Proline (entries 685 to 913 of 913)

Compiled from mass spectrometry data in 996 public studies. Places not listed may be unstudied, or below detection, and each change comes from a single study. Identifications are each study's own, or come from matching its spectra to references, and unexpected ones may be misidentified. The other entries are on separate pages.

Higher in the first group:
• splenic CD8+ T cells from 8-week-old C57BL/6J mice, cultured in vitro; 24 h activation vs naive (0 h): 1.9-fold (n=3)
• splenic CD8+ T cells from 8-week-old C57BL/6J mice, cultured in vitro; 48 h activation vs naive (0 h): 8.9-fold (n=3)
• splenic CD8+ T cells from 8-week-old C57BL/6J mice, cultured in vitro; 96 h after activation vs naive (0 h): 2.1-fold (n=3)
• cells of the diatom Skeletonema costatum RCC75 from batch cultures; salinity 60 PSU vs 35 PSU (27 h osmotic stress vs control): 12-fold (n=4)
• cells of Pseudomonas umsongensis strain CR14; pvdA deletion vs wild type, both grown with 2.0 mg/L cadmium: 1.7-fold (n=6)
• Candida glabrata cells cultured in DMEM for 3 h; 1 mM L-asparagine vs unsupplemented, both ASN2 deletion: 2.1-fold (n=6)
• cells of the halotolerant microalga Chlorella sp. AMC-2 grown in synthetic aquaculture wastewater with 100 µg/L norfloxacin; 15 ppt vs 1 ppt salinity, both with 100 µg/L norfloxacin: 3.3-fold (n=3)
• cells of Streptococcus pyogenes strain SP444 (M4); pooled human serum vs RPMI 1640 medium: 2.2-fold (n=6)
• cells of Thalassiosira pseudonana CCMP 1335 cultures; 60 PSU vs 35 PSU salinity (24 h): 4.9-fold (n=5)
• cells of Phaeodactylum tricornutum CCMP 2561 cultures; 60 PSU vs 35 PSU salinity (24 h): 2.8-fold (n=4)
• cells of Phaeodactylum tricornutum CCMP 2561 cultures; 60 PSU vs 35 PSU salinity (96 h): 5.1-fold (n=5)
• cells of Skeletonema marinoi RCC 75 cultures; 50 PSU vs 35 PSU salinity (24 h): 8.9-fold (n=5); this study has 2 more such comparisons
• Streptococcus pneumoniae D39 cells grown in chemically defined medium; manganese stress vs untreated: 1.6-fold (n=6)
• Staphylococcus aureus RN4220 cells grown 5 h in basic medium; micrococcin P1 plasmid pD4-19 vs plasmid-free: 1.9-fold (n=3)
• cells from axenic Prochlorococcus cultures; MIT0801 (LLI) vs MIT9301 (HLII), both at 10 µmol photons/m2/s: 3.3-fold (n=3)
• cultures of the diatom Thalassiosira pseudonana CCMP1335; cobalamin limitation vs cobalamin replete, both under saturating light: 1.5-fold (n=3)
• cultures of the diatom Thalassiosira pseudonana CCMP1335; saturating light vs low light, both cobalamin replete: 1.6-fold (n=3)
• BHI culture supernatant of Parabacteroides distasonis NSP007; live P. distasonis culture vs heat-killed inoculum (24 h in BHI): 5.2-fold (n=3)
• Mesotaenium endlicherianum SAG 12.97 cells grown on solid medium; UV-B for 1 h vs control light at 1 h: 2.1-fold (n=3)
• Mesotaenium endlicherianum SAG 12.97 cells grown on solid medium; UV-B for 2 h vs control light at 2 h: 2.3-fold (n=3)
• Mesotaenium endlicherianum SAG 12.97 cells grown on solid medium; UV-B for 3 h vs control light at 3 h: 2.1-fold (n=3)
• Mesotaenium endlicherianum SAG 12.97 cells grown on solid medium; 3 h UV-B vs control light, at 4 h: 2.3-fold (n=3); this study has 2 more such comparisons
• cells of clinical Acinetobacter baumannii isolates grown in LB medium to OD600 1.0; low-virulent vs high-virulent clinical strains: 1.9-fold (n=10)
• Pseudomonas protegens cells grown in NB medium with 400 mM NaCl to early log phase; algU mutant vs wild type, both under 400 mM NaCl hyperosmotic stress: 2.9-fold (n=6)
• embryos of developing Juglans mandshurica fruit; 50 vs 30 days after pollination: 2-fold (n=3)
• cultured mouse eosinophils; cathepsin L inhibitor vs none, both with IL-33: 1.7-fold (n=5)
• feces of adult C57BL/6J mice; DSS-induced colitis vs untreated control: 1.8-fold (n=8)
• feces of gnotobiotic C57BL/6J mice; bacterial colonization vs germ-free, at 9 weeks: 3.7-fold (n=4)
• feces of gnotobiotic C57BL/6J mice; bacteria plus yeast colonization vs germ-free, at 9 weeks: 2.4-fold (n=4)
• faeces of 8-week-old male C57BL/6 mice; antibiotic cocktail (3 days) vs untreated: 3.2-fold (n=38)
• human feces; inflammatory bowel disease vs healthy controls: 2.9-fold (n=43)
• feces of female C57BL/6J mice; antibiotic treatment vs untreated: 2-fold (n=8)
• cow milk fermented by Lactococcus lactis kefir isolates; 96 h vs 0 h of Lactococcus lactis milk fermentation: 2.9-fold (n=11)
• black soybeans during Sojae Semen Praeparatum fermentation; day 20 post-fermentation vs day 0 steamed beans: 32-fold (n=3)
• groats of field-grown oat (Avena sativa) cultivars Balado, Gerald, Mascani and Tardis; 250 vs 0 kg N/ha applied nitrogen, ADAS Rosemaund 2014: 1.7-fold (n=11)
• groats of field-grown oat (Avena sativa) cultivars Balado, Gerald, Mascani and Tardis; 280 vs 0 kg N/ha applied nitrogen, ADAS Rosemaund 2015: 1.5-fold (n=11)
• groats of field-grown oat (Avena sativa) cultivars Balado, Gerald, Mascani and Tardis; 200 vs 0 kg N/ha applied nitrogen, Lydbury North 2014: 2-fold (n=12)
• flour milled from grain of 40 old and modern Triticum aestivum winter wheat varieties; grown at Gatersleben vs grown at Hohenheim (same 40 varieties): 3.7-fold (n=40)
• culture medium of human HepG2 cells; 72 h vs 0 h of medium conditioning by cells: 3.3-fold (n=3, technical repeats)
• hindguts of gnotobiotic Apis mellifera carnica worker bees; colonized with full BeeCom vs microbiota-deprived: 2.6-fold (n=10)
• human IOBA-NHC conjunctival epithelial cells; hyperosmotic 480 mOsm vs 280 mOsm control (24 h): 1.7-fold (n=5)
• rosette leaves of soil-grown Arabidopsis thaliana Col-0 plants; stepwise salt acclimation to 25 mM NaCl vs no salt: 3.2-fold (n=6)
• rosette leaves of soil-grown Arabidopsis thaliana Col-0 plants; stepwise salt acclimation to 75 mM NaCl vs no salt: 32-fold (n=6)
• leaves of field-grown Vitis vinifera 'Malvasia Fina' vines; esca scorched leaves vs healthy vines: 2.3-fold (n=6)
• leaves of field-grown Vitis vinifera 'Malvasia Fina' vines; esca scorched vs chlorotic leaves: 1.9-fold (n=6)
• rosette leaves of soil-grown Arabidopsis thaliana Col-0 plants; stepwise NaCl to 25 mM vs no added salt: 3-fold (n=5)
• rosette leaves of soil-grown Arabidopsis thaliana Col-0 plants; stepwise NaCl to 50 mM vs no added salt: 8.3-fold (n=5)
• rosette leaves of soil-grown Arabidopsis thaliana Col-0 plants; stepwise NaCl to 75 mM vs no added salt: 28-fold (n=5)
• rosette leaves of soil-grown Arabidopsis thaliana Col-0 plants; stepwise acclimation to 50 mM NaCl vs no added salt: 5.2-fold (n=6)
• rosette leaves of soil-grown Arabidopsis thaliana Col-0 plants; stepwise acclimation to 75 mM NaCl vs no added salt: 11-fold (n=6)
• leaves of potato (Solanum tuberosum) plantlets; P. infestans 96 hpi vs before inoculation, susceptible cultivar Favorita: 5.8-fold (n=6)
• third leaves of Triticum aestivum cv. Alixan plants; Zymoseptoria tritici inoculated vs mock-inoculated, 3 days after inoculation: 1.6-fold (n=9)
• leaves of 5-week-old Arabidopsis thaliana plants (Col-0 background); med16 mutant vs wild type, both mock-treated (24 h): 2.6-fold (n=4)
• leaves of 5-week-old Arabidopsis thaliana plants (Col-0 background); med16 mutant vs wild type, both 72 h after P. syringae infection: 3-fold (n=4)
• leaves of 5-week-old Arabidopsis thaliana plants (Col-0 background); med18 mutant vs wild type, both 72 h after P. syringae infection: 3-fold (n=4)
• leaves of 5-week-old Arabidopsis thaliana plants (Col-0 background); cdk8 mutant vs wild type, both 72 h after P. syringae infection: 2-fold (n=4)
• youngest fully developed leaves of pea (Pisum sativum cv. Finale) plants grown under phosphate deficiency; Rhizophagus irregularis inoculation vs uninoculated, 42 days: 20-fold (n=6)
• leaves of young glasshouse-grown Camelina sativa plants from a diversity panel of accessions; drought (15–20% soil water content) vs well-watered, same accessions: 8.7-fold (n=34)
• lenses of wild-type C57BL/6J mice; postnatal day 3 vs embryonic day 18: 1.9-fold (n=4)
• resected lung tissue from patients with early-stage lung adenocarcinoma; early-stage lung adenocarcinoma tumour vs paired normal adjacent tissue: 2-fold (n=65)
• 3D organoids grown from primary mammary epithelial cells of TetO-cMYC/TetO-Neu/MMTV-rtTA mice; tumor (oncogenes induced) vs normal (never induced): 3.1-fold (n=13)
• 3D organoids grown from primary mammary epithelial cells of TetO-cMYC/TetO-Neu/MMTV-rtTA mice; residual (oncogenes induced then withdrawn) vs normal (never induced): 1.8-fold (n=14)
• spent culture medium of 3D organoids grown from primary mammary epithelial cells of TetO-cMYC/TetO-Neu/MMTV-rtTA mice; tumor (oncogenes induced) vs normal (never induced): 2.4-fold (n=4)
• spent culture medium of 3D organoids grown from primary mammary epithelial cells of TetO-cMYC/TetO-Neu/MMTV-rtTA mice; residual (oncogenes induced then withdrawn) vs normal (never induced): 1.8-fold (n=4)
• culture medium of mammary gland explants from TetO-cMYC/TetO-Neu/MMTV-rtTA model mice cultured for 8 h; regressed-tumor residual glands vs healthy wild-type glands: 1.8-fold (n=3)
• mucus layer scraped from the mid colon of mice; 4-day antibiotics vs untreated, mid colon: 3.7-fold (n=8)
• lyophilized dairy products made from cow's milk; yogurt (fermented) vs non-fermented milk: 5.8-fold (n=5)
• human NCI-H2452 pleural mesothelioma cells; NF2 knockout vs control sgRNA: 1.8-fold (n=6)
• ovaries of Solanum lycopersicum cv. Micro-Tom plants; pollinated vs unpollinated, 2 days after anthesis, wild type: 4.6-fold (n=6)
• ovaries of Solanum lycopersicum cv. Micro-Tom plants; procera mutant vs wild type, at anthesis: 3.3-fold (n=6)
• ovaries of Solanum lycopersicum cv. Micro-Tom plants; procera mutant vs wild type, unpollinated, 2 days after anthesis: 2.5-fold (n=6)
• natural mixed forage grasses from Qinghai alpine pasture; saline-alkali pasture vs non-saline pasture: 15-fold (n=6)
• thioglycollate-elicited peritoneal macrophages from C57BL/6 mice; antibody staining plus FACS sorting vs direct pelleting: quantified only in Stained and sorted (n=5)
• thioglycolate-elicited peritoneal macrophages of mice, adherence-purified in culture; GABA during elicitation vs no GABA, both M1-polarized for 12 h: 2-fold (n=6)
• dorsolateral prostate lobes of 24-week-old FVB mice; Hi-MYC vs wild type, both on control diet: 1.6-fold (n=6)
• dorsolateral prostate lobes of 24-week-old FVB mice; Hi-MYC vs wild type, both on high-fat diet: 1.5-fold (n=6)
• rhizosphere soil of Toona sinensis plantations in karst western Hunan; severe vs mild rocky desertification: 2.2-fold (n=4)
• rhizosphere soil of tomato (Solanum lycopersicum) plants; Ralstonia solanacearum inoculated vs uninoculated, both at 25 °C: 2.8-fold (n=6)
• rhizosphere soil of tomato (Solanum lycopersicum) plants; Ralstonia solanacearum inoculated vs uninoculated, both at 35 °C: 3.4-fold (n=6)
• rhizosphere soil of tomato (Solanum lycopersicum) plants; 35 °C vs 25 °C, both inoculated with Ralstonia solanacearum: 1.7-fold (n=6)
• roots of wild soybean (Glycine soja) plants; barren-tolerant ecotype GS2 vs common ecotype GS1, both under control potassium: 2.9-fold (n=4)
• roots of 4-week-old soil-grown Arabidopsis thaliana plants; 6 days of water withholding vs well watered, wild type: 16-fold (n=5)
• roots of 4-week-old soil-grown Arabidopsis thaliana plants; 6 days of water withholding vs well watered, BRL3 overexpressor: 11-fold (n=4)
• roots of 4-week-old soil-grown Arabidopsis thaliana plants; 6 days of water withholding vs well watered, bri1 bak1 brl1 brl3 quadruple mutant: 7.2-fold (n=5)
• roots of hydroponically grown peanut (Arachis hypogaea cv. Luhua 14) seedlings; NaCl stress (4 days) vs no salt: 11-fold (n=6)
• roots of hydroponically grown peanut (Arachis hypogaea cv. Luhua 14) seedlings; salt stress then 3-day recovery vs no salt: 8.3-fold (n=4)
• roots of potted hybrid aspen (Populus tremula × P. tremuloides) plants; prolonged 150 mM NaCl vs water, gi-13 RNAi line: 1.8-fold (n=4)
• roots of potted hybrid aspen (Populus tremula × P. tremuloides) plants; prolonged 150 mM NaCl vs water, prr7-5 RNAi line: 2.3-fold (n=4)
• preservative-free low-temperature pork sausage in natural porcine casing; storage at 20 °C for 4 days vs day 0: 1.9-fold (n=6)
• preservative-free low-temperature pork sausage in natural porcine casing; storage at 20 °C for 6 days vs day 0: 2.2-fold (n=6)
• preservative-free low-temperature pork sausage in natural porcine casing; storage at 20 °C for 8 days vs day 0: 3.3-fold (n=6)
• preservative-free low-temperature pork sausage in natural porcine casing; storage at 20 °C for 10 days vs day 0: 3.4-fold (n=6)
• preservative-free low-temperature pork sausage in natural porcine casing; storage at 20 °C for 12 days vs day 0: 2.9-fold (n=6)
• developing grains of field-grown Oryza sativa; 42 vs 28 days after flowering, cultivar 9311: 2.4-fold (n=4)
• developing grains of field-grown Oryza sativa; 42 vs 28 days after flowering, cultivar Nipponbare: 1.5-fold (n=4)
• developing grains of field-grown Oryza sativa; 42 vs 28 days after flowering, cultivar Nongken 58: 2.8-fold (n=4)
• developing grains of field-grown Oryza sativa; 28 vs 14 days after flowering, cultivar Qingfengai: 2-fold (n=4)
• non-dormant imbibed seeds of Arabidopsis thaliana; 27 h vs 15 h imbibition, Col seeds: 5.5-fold (n=3)
• whole 11-day-old Arabidopsis thaliana Col-0 seedlings grown on agar plates; heat 45 °C for 5 h vs unstressed control: 3.3-fold (n=3)
• whole 11-day-old Arabidopsis thaliana Col-0 seedlings grown on agar plates; primed heat (38 °C then 45 °C) vs unstressed control: 2.9-fold (n=3)
• whole 11-day-old Arabidopsis thaliana Col-0 seedlings grown on agar plates; water deficit (2 h air desiccation) vs unstressed control: 1.8-fold (n=3)
• seminal plasma of men; gonadotropin-treated idiopathic hypogonadotropic hypogonadism vs healthy: 2.5-fold (n=13)
• shoots of Lotus burttii B303 plants; NaCl up to 150 mM vs no added salt: 34-fold (n=6)
• shoots of Lotus creticus plants; NaCl up to 150 mM vs no added salt: 4.1-fold (n=6)
• shoots of Lotus filicaulis plants; NaCl up to 150 mM vs no added salt: 17-fold (n=6)
• shoots of Lotus japonicus Gifu B129 plants; NaCl up to 150 mM vs no added salt: 15-fold (n=6); this study has 2 more such comparisons
• shoots of Lotus filicaulis plants; gradual NaCl stress up to 150 mM vs control: 30-fold (n=6)
• shoots of Lotus japonicus Gifu B-129 plants; gradual NaCl stress up to 150 mM vs control: 200-fold (n=6)
• shoots of Lotus japonicus MG-20 plants; gradual NaCl stress up to 150 mM vs control: 46-fold (n=6)
• shoots of Lotus corniculatus var. San Gabriel plants; gradual NaCl up to 150 mM vs no added salt: 29-fold (n=6)
• shoots of Lotus japonicus Gifu B129 plants; gradual NaCl up to 150 mM vs no added salt: 12-fold (n=6)
• shoots of 4-week-old soil-grown Arabidopsis thaliana plants; 6 days of water withholding vs well watered, wild type: 7.8-fold (n=5)
• shoots of 4-week-old soil-grown Arabidopsis thaliana plants; 3 days of water withholding vs well watered, wild type: 3.4-fold (n=5)
• shoots of 4-week-old soil-grown Arabidopsis thaliana plants; 6 days of water withholding vs well watered, BRL3 overexpressor: 2.5-fold (n=5)
• shoots of 4-week-old soil-grown Arabidopsis thaliana plants; 6 days of water withholding vs well watered, bri1 bak1 brl1 brl3 quadruple mutant: 1.9-fold (n=5)
• shoots of 28-day-old soil-grown Lotus japonicus Gifu plants; stepwise NaCl to 50 mM vs no salt: 5.8-fold (n=7)
• shoots of 28-day-old soil-grown Lotus japonicus Gifu plants; stepwise NaCl to 100 mM vs no salt: 14-fold (n=7)
• shoots of 28-day-old soil-grown Lotus japonicus Gifu plants; stepwise NaCl to 150 mM vs no salt: 25-fold (n=7)
• shoots of 28-day-old soil-grown Lotus japonicus Gifu plants; 25 mM NaCl from germination vs no salt: 3.2-fold (n=6); this study has 2 more such comparisons
• shoots of 28-day-old soil-grown Lotus japonicus Gifu plants; gradual acclimation to 50 mM NaCl vs no salt: 1.7-fold (n=7)
• shoots of 28-day-old soil-grown Lotus japonicus Gifu plants; gradual acclimation to 100 mM NaCl vs no salt: 7.4-fold (n=7)
• shoots of 28-day-old soil-grown Lotus japonicus Gifu plants; gradual acclimation to 150 mM NaCl vs no salt: 7.8-fold (n=7)
• shoots of 28-day-old soil-grown Lotus japonicus Gifu plants; 50 mM NaCl from germination vs no salt: 3.2-fold (n=7)
• shoots of 28-day-old soil-grown Lotus japonicus Gifu plants; 75 mM NaCl from germination vs no salt: 6.6-fold (n=5)
• shoots of soil-grown Lotus japonicus Gifu plants at 28 days; 50 mM NaCl from day 8 vs no salt: 14-fold (n=6)
• shoots of soil-grown Lotus japonicus Gifu plants at 28 days; NaCl stepwise to 100 mM vs no salt: 29-fold (n=6)
• shoots of soil-grown Lotus japonicus Gifu plants at 28 days; NaCl stepwise to 150 mM vs no salt: 52-fold (n=6)
• shoots of soil-grown Lotus japonicus Gifu plants at 28 days; 25 mM NaCl from germination vs no salt: 5.3-fold (n=5); this study has 2 more such comparisons
• shoots of hydroponically grown peanut (Arachis hypogaea cv. Luhua 14) seedlings; NaCl stress (4 days) vs no salt: 22-fold (n=6)
• shoots of hydroponically grown peanut (Arachis hypogaea cv. Luhua 14) seedlings; salt stress then 3-day recovery vs no salt: 32-fold (n=6)
• human SiHa cervical cancer cells; Lactobacillus crispatus transwell co-culture (48 h) vs no bacteria: 2.1-fold (n=8)
• treated spikelets with rachis from flowering ears of Triticum aestivum; deoxynivalenol vs water mock at 24 h, cultivar Remus: 1.6-fold (n=5)
• treated spikelets with rachis from flowering ears of Triticum aestivum; deoxynivalenol vs water mock at 48 h, cultivar Remus: 2.4-fold (n=5)
• treated spikelets with rachis from flowering ears of Triticum aestivum; deoxynivalenol vs water mock at 12 h, parent line CM: 1.5-fold (n=5)
• treated spikelets with rachis from flowering ears of Triticum aestivum; deoxynivalenol vs water mock at 24 h, parent line CM: 1.8-fold (n=5); this study has 13 more such comparisons
• taproots of greenhouse-grown sugarbeet (Beta vulgaris) plants; 120 d storage at 5 °C vs at harvest: 2.9-fold (n=6)
• taproots of greenhouse-grown sugarbeet (Beta vulgaris) plants; 40 d storage at 12 °C vs at harvest: 1.8-fold (n=6)
• taproots of greenhouse-grown sugarbeet (Beta vulgaris) plants; 120 d storage at 12 °C vs at harvest: 2.7-fold (n=6)
• tubers of 'Tiegun' yam (Dioscorea polystachya); 150 vs 90 days after planting: 2-fold (n=6)
• tubers of greenhouse-grown diploid potato lines; late-maturing CE3027 vs early-maturing CE3130, both not grafted: 2.3-fold (n=5)

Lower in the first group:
• human A549 lung carcinoma cells; Newcastle disease virus infection (MOI 3, 24 h) vs mock: 2-fold (n=5)
• human adipocytes differentiated in vitro from adipose-derived mesenchymal stem cells; 10 µM cadmium chloride (48 h) vs untreated: 1.6-fold (n=6)
• knee articular cartilage of wild-type male mice; 18-month-old vs 2-month-old: 1.6-fold (n=6)
• axenic amastigotes of Leishmania lainsoni EGFP clone; stationary phase vs exponential phase, axenic amastigotes: 28-fold (n=4)
• axenic amastigotes of Leishmania lainsoni EGFP clone; potassium antimonyl tartrate (48 h) vs untreated exponential phase, axenic amastigotes: 3.5-fold (n=4)
• blood plasma of adult humans; alcohol-induced ONFH stage III/IV vs healthy controls: 1.5-fold (n=13)
• blood plasma of adult humans; steroid-induced ONFH stage III/IV vs healthy controls: 1.9-fold (n=19)
• blood plasma of adult humans; traumatic ONFH stage III/IV vs healthy controls: 1.8-fold (n=32)
• blood plasma of C57BL/6 mice; 1 week of wheel-running exercise vs sedentary: 2.4-fold (n=3)
• serum of male C57BL/6 mice; intratracheal LPS (8 h) vs saline: 1.7-fold (n=5)
• serum of Sprague-Dawley rats; podophyllotoxin (20 mg/kg/day) vs control: 1.7-fold (n=7)
• serum of adult COVID-19 patients without major comorbidities; fatal vs asymptomatic COVID-19: 1.6-fold (n=16)
• brain of ICR mice; Coxsackievirus A6 infection (5 dpi) vs uninfected: 1.5-fold (n=6)
• cells of the marine bacterium Roseovarius nubinhibens ISM grown in marine basal medium; 4-hydroxybenzoate vs pyruvate as sole carbon source: 3.5-fold (n=6)
• culture supernatants of synthetic bacterial consortia (one to three strains isolated from antibiotic-acclimated activated sludge) grown 4 h in minimal medium; 10 mg/L tetracycline vs no antibiotic: 2.2-fold (n=104)
• culture supernatants of synthetic bacterial consortia (one to three strains isolated from antibiotic-acclimated activated sludge) grown 4 h in minimal medium; 10 mg/L oxytetracycline vs no antibiotic: 2.5-fold (n=103)
• culture supernatants of synthetic bacterial consortia (one to three strains isolated from antibiotic-acclimated activated sludge) grown 4 h in minimal medium; tetracycline plus oxytetracycline (10 mg/L each) vs no antibiotic: 2.1-fold (n=104)
• Candida glabrata cells cultured in DMEM for 3 h; ASN2 deletion vs wild type: 2.6-fold (n=6)
• Candida albicans cells grown in YPD batch culture; atg1Δ vs ATG1-complemented, 48 h after inoculation: 2.6-fold (n=3)
• Candida albicans cells grown in YPD batch culture; atg1Δ vs ATG1-complemented, 72 h after inoculation: 5.4-fold (n=3)
• Candida albicans cells grown in YPD batch culture; 48 h vs 24 h after inoculation (after glucose depletion), ATG1-complemented strain: 14-fold (n=3)
• Candida albicans cells grown in YPD batch culture; 72 h vs 24 h after inoculation (after glucose depletion), ATG1-complemented strain: 9.7-fold (n=3)
• cultured cells of the coccolithophore Gephyrocapsa oceanica RCC1303; nitrogen stress vs nutrient replete: 3.2-fold (n=3)
• Staphylococcus aureus strain BPH2760 cells; human serum vs RPMI medium: 3.5-fold (n=6)
• Staphylococcus aureus strain BPH2819 cells; human serum vs RPMI medium: 1.5-fold (n=6)
• Staphylococcus aureus strain BPH2947 cells; human serum vs RPMI medium: 2.6-fold (n=6)
• Staphylococcus aureus strain BPH2986 cells; human serum vs RPMI medium: 1.9-fold (n=6)
• cell-wall deficient Chlamydomonas reinhardtii CC-400 cw15 cells grown in light in TAP medium; nitrogen deprivation 2 h vs 0 h: 3.6-fold (n=3)
• cell-wall deficient Chlamydomonas reinhardtii CC-400 cw15 cells grown in light in TAP medium; nitrogen deprivation 12 h vs 0 h: 8.3-fold (n=3)
• cells of Streptococcus pyogenes strain 5448 (M1T1); pooled human serum vs RPMI 1640 medium: 5.8-fold (n=6)
• Streptococcus pneumoniae D39 cells grown in chemically defined medium; spxB mutant vs wild type: 1.6-fold (n=6)
• Streptococcus pneumoniae D39 cells grown in chemically defined medium; spxB lctO double mutant vs wild type: 1.7-fold (n=6)
• Escherichia coli K-12 cells grown in shake flasks; stationary phase (3 d) vs exponential phase, on glucose: 2-fold (n=3)
• Staphylococcus aureus RN4220 cells grown 5 h in basic medium; adapted citZ mutant vs initial transformant, both carrying pD4-19: 1.8-fold (n=3)
• embryos of developing Juglans mandshurica fruit; 70 vs 30 days after pollination: 2.4-fold (n=3)
• embryos of developing Juglans mandshurica fruit; 90 vs 30 days after pollination: 3.6-fold (n=3)
• embryos laid by blood-fed Anopheles gambiae females; maternal AgTL2 knockdown vs dsGFP control, embryos at 36-38 h after laying: 1.8-fold (n=3)
• feces of human infants at risk of allergy; 12 months vs 6 months, vaginally delivered non-allergic infants: 1.9-fold (n=39)
• feces of Collaborative Cross mice; 8 weeks after transfer to LBNL (LBNL chow) vs at UNC (UNC chow): 2.8-fold (n=48)
• dehusked grain of Hassawi red rice (Oryza sativa); hd4 mutant vs wild type: 1.7-fold (n=3)
• dehusked grain of Hassawi red rice (Oryza sativa); multiplex Hd2/Hd4/Hd5/GS3/GN1a/Sd1 mutant vs wild type: 3.2-fold (n=3)
• hindguts of gnotobiotic Apis mellifera carnica worker bees; BeeCom lacking Lactobacillus vs full BeeCom: 1.8-fold (n=8)
• human iPSC-derived cardiomyocytes (day 30 of differentiation); Cx43 (GJA1) knockout vs wild type: 2.2-fold (n=3)
• surgically resected human kidney tissue from clear cell renal cell carcinoma patients; ccRCC tumour vs adjacent normal kidney: 1.7-fold (n=11)
• kidney of adult male C57BL/6 mice; unilateral ischemia-reperfusion vs sham surgery (day 10): 1.7-fold (n=4)
• whole larvae of the parasitic nematode Anisakis simplex; L4 larvae (from dolphin) vs L3 larvae (from hake): 1.6-fold (n=4)
• leaves of wild soybean (Glycine soja) seedlings; ecotype GS2 vs ecotype GS1, both under low potassium stress: 3.6-fold (n=4)
• leaves of field-grown Nicotiana tabacum cv. K326 plants; 40 vs 20 days after topping, field site LF: 9.1-fold (n=3)
• mature rosette leaves of 35-day-old Arabidopsis thaliana Col-0 plants grown in short days; enolase (los2) mutant vs wild type: 5.7-fold (n=6)
• leaves of potato (Solanum tuberosum) plantlets; P. infestans 96 hpi vs before inoculation, resistant cultivar Ziyun No.1: 2.6-fold (n=6)
• third leaves of Triticum aestivum cv. Alixan plants; rhamnolipid Rh-Est-C12 vs mock spray, both inoculated with Z. tritici, 5 days after treatment: 1.5-fold (n=9)
• leaves of 5-week-old Arabidopsis thaliana plants (Col-0 background); P. syringae DC3000 vs mock (72 h), wild type Col-0: 2-fold (n=4)
• youngest fully developed leaves of pea (Pisum sativum cv. Finale) plants grown under phosphate deficiency; 56 days (pod filling) vs 42 days (flowering), uninoculated: 3.6-fold (n=6)
• procyclic-form Trypanosoma brucei 29.13 cells carrying tetracycline-inducible RBP6 overexpression, grown in glucose-free SDM-80; RBP6 induction (day 6) vs uninduced: 4.2-fold (n=4)
• procyclic-form Trypanosoma brucei 29.13 cells carrying tetracycline-inducible RBP6 overexpression, grown in glucose-free SDM-80; RBP6 induction (day 8) vs uninduced: 170-fold (n=3)
• cultured Leishmania mexicana M379 promastigotes; amphotericin B-resistant line B vs parental wild type: 2.2-fold (n=4)
• cultured Leishmania mexicana M379 promastigotes; amphotericin B-resistant line D vs parental wild type: 2.7-fold (n=4)
• promastigotes of Leishmania lainsoni EGFP clone; stationary phase vs exponential phase, promastigotes: 3.6-fold (n=4)
• promastigotes of Leishmania lainsoni EGFP clone; potassium antimonyl tartrate (48 h) vs untreated exponential phase, promastigotes: 2.1-fold (n=3)
• mouse RAW 264.7 macrophage cells; LPS (1 µg/ml, 24 h) vs vehicle: 1.6-fold (n=7)
• mouse RAW 264.7 macrophage cells; DMXAA (16 h) vs unstimulated: 1.9-fold (n=3)
• rhizomes of 4-year-old field-grown Paris polyphylla var. chinensis plants vs rhizomes of 4-year-old field-grown Paris polyphylla var. yunnanensis plants; Paris polyphylla var. chinensis vs var. yunnanensis: 8.9-fold (n=10)
• rhizosphere soil of flowering safflower (Carthamus tinctorius) in field plots in Yunnan; tobacco–safflower rotation at Longpan vs soybean–safflower rotation at Chenghai: 1.8-fold (n=6)
• rhizosphere soil of flowering safflower (Carthamus tinctorius) in field plots in Yunnan; apple orchard intercropping at Lijiang vs soybean–safflower rotation at Chenghai: 2.3-fold (n=6)
• roots of Paeonia lactiflora (white peony) plants; fourth vs first sampling (60 days later), monocropping: 6.8-fold (n=3)
• roots of Paeonia lactiflora (white peony) plants; fourth vs first sampling (60 days later), tea intercropping: 13-fold (n=3)
• developing grains of field-grown Oryza sativa; 14 vs 10 days after flowering, cultivar 9311: 2.4-fold (n=4)
• developing grains of field-grown Oryza sativa; 28 vs 14 days after flowering, cultivar 9311: 1.7-fold (n=4)
• developing grains of field-grown Oryza sativa; 14 vs 10 days after flowering, cultivar Nipponbare: 1.7-fold (n=4)
• developing grains of field-grown Oryza sativa; 28 vs 14 days after flowering, cultivar Nipponbare: 1.5-fold (n=4); this study has 3 more such comparisons
• Changsha stinky tofu fermentation brine; 15 days vs 0 days of fermentation: 13-fold (n=6)
• Changsha stinky tofu fermentation brine; 30 days vs 0 days of fermentation: 25-fold (n=6)
• Changsha stinky tofu fermentation brine; 45 days vs 0 days of fermentation: 28-fold (n=6)
• Changsha stinky tofu fermentation brine; 60 days vs 0 days of fermentation: 49-fold (n=6)
• tempe made from Glycine max soybeans fermented with a Rhizopus starter; sonication 15 min at 20 °C vs no sonication: 2-fold (n=3)
• tubers of greenhouse-grown diploid potato lines; CE3130 scion vs CE3027 scion, both on CE3027 rootstock: 1.7-fold (n=5)
• filter-sterilized spent whey from cow milk fermented by Lactococcus lactis kefir isolates; Acetobacter fabarum vs mock inoculation of L. lactis spent whey (72 h): 7.3-fold (n=12)
• filter-sterilized spent whey from cow milk fermented by Lactococcus lactis kefir isolates; Acetobacter ghanensis vs mock inoculation of L. lactis spent whey (72 h): 4.6-fold (n=12)
• filter-sterilized spent whey from cow milk fermented by Lactococcus lactis kefir isolates; Acetobacter fabarum vs mock inoculation of L. lactis spent whey (24 h): 4.1-fold (n=12)
• filter-sterilized spent whey from cow milk fermented by Lactococcus lactis kefir isolates; Acetobacter ghanensis vs mock inoculation of L. lactis spent whey (24 h): 1.8-fold (n=12)
• sterile-filtered whey from cow milk fermented 72 h by Lactococcus lactis; Acetobacter fabarum growth (72 h) vs mock incubation (72 h): 88-fold (n=3)
• sterile-filtered whey from cow milk fermented 72 h by Lactococcus lactis; Acetobacter fabarum 24 h vs 0 h: 3.3-fold (n=3)

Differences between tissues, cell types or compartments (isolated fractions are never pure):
• Mus musculus; colonic vs duodenal contents, control mice: 1.6-fold lower (n=6)
• Vitex negundo; flower vs stem: 9.6-fold higher (n=3)
• Vitex negundo; flower vs leaf: 9.7-fold higher (n=3)
• Solanum habrochaites; glandular trichomes vs leaves, S. habrochaites LA1777: 3.1-fold higher (n=3)
• particulate matter (>0.7 µm) collected on GF/F filters from western Atlantic Ocean seawater; below 1000 m vs upper 150 m: 14-fold lower (n=9)
• particulate matter (>0.7 µm) collected on GF/F filters from western Atlantic Ocean seawater; 175–930 m vs upper 150 m: 12-fold lower (n=19)
• particulate matter (0.2–0.7 µm) collected on 0.2 µm Omnipore filters after GF/F filtration of western Atlantic Ocean seawater; 175–930 m vs upper 150 m: 3-fold lower (n=18)